Metabolites of adult mouse corpus striatum (normal brain controls for glioblastoma xenografts) [1-321 of 642]

Untargeted metabolite profiling was done on the corpus striatum of adult mice without tumours, as a normal-brain reference for intracranial glioblastoma xenografts. Several liquid chromatography–tandem mass spectrometry methods were combined to cover polar metabolites, amino acids, nucleotides and lipids.

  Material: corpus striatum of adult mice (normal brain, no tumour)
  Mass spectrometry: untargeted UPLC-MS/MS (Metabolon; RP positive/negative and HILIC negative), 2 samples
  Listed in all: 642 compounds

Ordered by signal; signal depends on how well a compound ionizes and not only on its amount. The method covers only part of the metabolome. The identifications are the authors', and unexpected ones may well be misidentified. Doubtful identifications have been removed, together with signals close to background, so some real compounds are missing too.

  Creatine
  Glutamic acid
  N-Acetylaspartic acid
  Glutamine
  Choline
  Lactic acid
  Malic acid
  Aspartic acid
  Threonic acid
  Stearic acid
  PC 16:0_18:1
  Palmitic acid
  Adenosine
  Proline
  Oleic acid or Vaccenic acid
  Arginine
  myo-Inositol
  PC 18:0_18:1
  PC 16:0_16:0
  Phosphocholine
  Glycerophosphocholine
  Alanine
  Creatinine
  Leucine
  PC 16:0_20:4
  Serine
  Glyceric acid
  CAR 2:0
  PC 16:0_22:6
  Phenylalanine
  PC 16:0_18:0
  Threonine
  Ascorbic acid
  Isoleucine
  PC 18:0_20:4
  SM 18:1;O2/18:0
  Carnitine
  Methionine
  Phosphate
  Nicotinamide
  AMP
  Valine
  Lysine
  gamma-Glu-Glu
  Erythronic acid (tentative)
  N-Acetylaspartylglutamic acid
  Glycine
  Guanosine
  PC 16:0_16:1 (tentative)
  Cer 18:1;O2/18:0 (tentative)
  Adenine
  Betaine
  PS 18:0_18:1
  Isocitric acid
  Cholesterol
  Succinic acid
  LPC 16:0
  PC 18:0_22:6
  3-Hydroxy-3-methylglutaric acid
  SM 18:1;O2/24:1 or SM 18:2;O2/24:0 (tentative)
  Docosahexaenoic acid
  Citrulline
  PE 18:0_20:4
  HexCer 18:1;O2/24:1;OH (tentative)
  Asparagine
  PC 16:0_18:2
  Glycerol 3-phosphate
  Inosine
  SM 38:1;O2 (tentative)
  Tyrosine
  PC 18:1_22:6 (tentative)
  SM 18:1;O2/18:1 or SM 18:2;O2/18:0
  Taurine
  MG 18:1
  PC 18:1_18:1
  Tryptophan
  gamma-Glu-Gln
  Citric acid
  PE P-18:0/18:1
  SM 36:0;O2 (tentative)
  Deoxycarnitine
  Thioproline
  5-Aminovaleric acid betaine
  Glutathione disulfide
  LPC 18:1
  PE 16:0_22:6 (tentative)
  Cysteine
  FA 20:1
  Fumaric acid
  FA 22:4
  Cer 18:2;O2/18:0 (tentative)
  HexCer 18:1;O2/18:0
  LPC 18:0
  MG 16:0
  PE P-18:0/20:4 (tentative)
  PE 18:0_22:6 (tentative)
  PE 18:0_18:1
  Urea
  SM 34:1;O2
  Palmitoleic acid
  PE 18:1_20:4 (tentative)
  Acetylcholine
  N6,N6,N6-Trimethyllysine
  Glutathione
  Glycerophosphoethanolamine
  GMP
  N-Acetylglutamic acid
  PE 16:0_18:1
  PE P-16:0/18:1 (tentative)
  Homocarnosine
  PE 18:1_18:1
  Uracil
  CAR 16:0
  Hypoxanthine
  Methyl phosphate
  Linoleic acid
  PC 18:0_18:2 (tentative)
  PE 16:0_20:4 (tentative)
  PE P-16:0/20:4 (tentative)
  Pyroglutamic acid
  PC 14:0_16:0
  PS 18:0_20:4
  4-Guanidinobutanoic acid
  Uridine
  Cytidine
  Trigonelline
  Pantothenic acid
  trans-4-Hydroxyproline
  PC 18:0_18:0
  Xanthine
  N-Acetylglutamine
  SM 18:1;O2/22:0 (tentative)
  PS 16:0_18:1
  5'-Methylthioadenosine
  Ribose 1-phosphate
  Lyxonic acid
  CAR 18:1
  1-Methyl-4-imidazoleacetic acid
  LPE 18:0
  Sphingosine
  alpha-Tocopherol
  PE 18:1_22:6 (tentative)
  CAR 14:0
  PC P-16:0/16:0 (tentative)
  Myristic acid
  Spermidine
  N-Acetylneuraminic acid
  CAR 18:0
  2-Oxoglutaric acid
  FA 20:3
  HexCer 18:1;O2/22:1 (tentative)
  Heptadecanoic acid
  LPI 18:0
  PG 16:0_18:1
  LPC 20:4 (tentative)
  FA 22:1
  LPE 18:1
  3-Hydroxyisovalerylcarnitine
  Arachidic acid
  Cer 38:1;O2 (tentative)
  Arabonic acid or Xylonic acid
  Palmitoylethanolamide
  IMP
  Cysteic acid
  PI 18:1_20:4 (tentative)
  Stearoyl ethanolamide
  Methylmalonic acid
  Sphingadienine
  N5-Acetylornithine
  Pyridoxal
  SM 37:1;O2 (tentative)
  3-Aminoisobutyric acid
  4-(Methylamino)butanoic acid
  CMP
  MG 20:4
  Homoserine
  PC P-16:0/18:1 (tentative)
  CAR 20:4
  DG 18:0_20:4 (tentative)
  Cystathionine
  CAR 4:0
  Aconitic acid
  Malonic acid
  Cys-Gly
  CAR 3:0
  Ribonic acid
  Glycerophosphoglycerol
  FA 20:2
  Oleoyl ethanolamide
  Mead acid
  PE 16:0_18:0 (tentative)
  LPE 16:0
  HexCer 18:1;O2/20:0 (tentative)
  1-Methylhistamine
  ADMA or SDMA
  FA 22:5
  N-Acetylarginine
  SM 18:1;O2/22:1 or SM 18:2;O2/22:0 or SM 16:1;O2/24:1 (tentative)
  LPE P-18:1 (tentative)
  SM 18:1;O2/24:0
  Cysteine-glutathione disulfide
  CAR 4:0;OH
  Serotonin
  Ornithine
  PI 18:0_20:4
  Pipecolic acid
  2-Oxoglutaramic acid (tentative)
  Arachidonic acid
  3-Hydroxybutyric acid
  LPE 20:4 (tentative)
  N-Monomethylarginine
  Histidine
  CDP-choline
  LPE P-18:0 (tentative)
  Spermine
  CAR 5:0
  2-Hydroxybutyric acid or 2-Hydroxyisobutyric acid
  Guanidoacetic acid
  HexCer 18:1;O2/23:1 or HexCer 17:1;O2/24:1 (tentative)
  1-Methyladenosine
  Hypotaurine
  Argininic acid (tentative)
  PC 18:2_20:4 (tentative)
  S-Adenosylmethionine
  Cer 18:2;O2/22:0 (tentative)
  Glycerol
  SM 35:1;O2
  Pentadecanoic acid
  CAR 16:1 (tentative)
  3-Hydroxyisobutyric acid
  Pyridoxamine
  2-Aminoadipic acid
  Orotic acid
  DG 16:0_20:4 (tentative)
  Saccharopine
  LPI 20:4 (tentative)
  LPE P-16:0 (tentative)
  2,4-Dihydroxybutanoic acid
  Cer 18:1;O2/16:0
  Carnosine
  LPI 16:0
  gamma-Glu-Gly
  C-Glycosyltryptophan
  Mannitol or Sorbitol
  DG 16:0_22:6 (tentative)
  N-Acetylmethionine
  Orotidine
  gamma-Glu-Thr
  CAR 5:0;DC
  SM 18:1;O2/23:0 (tentative)
  beta-Citrylglutamic acid
  SM 41:2;O2 (tentative)
  Sulfate (tentative)
  gamma-Glu-Ser
  Argininosuccinic acid
  Methionine sulfoxide
  Dimethylglycine
  Pro-Gly
  CDP-ethanolamine
  Glucose 6-phosphate
  Gulonic acid (tentative)
  4-Hydroxyphenyllactic acid
  Allantoin
  FA 17:1
  Cer 42:3;O2 (tentative)
  Nonadecanoic acid
  DG 18:1_20:4 (tentative)
  PG 18:0_18:1
  Thiamine monophosphate
  N-Acetylglucosamine or N-Acetylgalactosamine
  N-Acetylglucosaminylasparagine
  Sphinganine
  CAR 20:0 (tentative)
  CAR 20:1 (tentative)
  Glucosamine 6-phosphate
  LPS 18:0 (tentative)
  PI 16:0_20:4 (tentative)
  SM 42:3;O2 (tentative)
  MG 16:1 (tentative)
  HexCer 18:1;O2/16:0
  MG 22:6
  N-Acetylserine
  N4-Acetylcytidine
  2,3-Dihydroxybutyric acid
  SHexCer 18:1;O2/24:1
  CAR 12:0
  Sedoheptulose
  PE 16:0_16:0 (tentative)
  SM 39:1;O2 (tentative)
  LPC 16:0 (tentative)
  Inositol 1-phosphate
  PC 16:0_18:3 (tentative)
  Gluconic acid
  CoA-glutathione (tentative)
  LPC 16:1 (tentative)
  HexCer 18:0;O2/18:0 (tentative)
  1-Methylhistidine
  PG 16:0_16:0
  SM 38:0;O2 (tentative)
  Arabitol or Xylitol
  SM 18:2;O2/16:0 or SM 18:1;O2/16:1 (tentative)
  FA 19:1
  Ergothioneine
  N,N-Dimethylalanine
  CAR 14:1 (tentative)
  Glucose
  Thiamine
  UDP-glucose
  N1-Acetylspermidine or N8-Acetylspermidine
  SM 18:0;O2/16:0 (tentative)
  ADP
  Trimethylamine N-oxide
  Oxalic acid
  3-Phosphoglyceric acid
  MG 18:2
  Nicotinamide riboside
  UMP
  Imidazolelactic acid
  2-Hydroxyadipic acid
  LPI 18:1
  DG 18:0_22:6 (tentative)

Creatine, glutamate, N-acetylaspartate and glutamine lead the list, as expected for brain tissue. N-acetylaspartate and N-acetylaspartylglutamate are largely neuronal metabolites. Phosphatidylcholines are the most prominent intact lipids.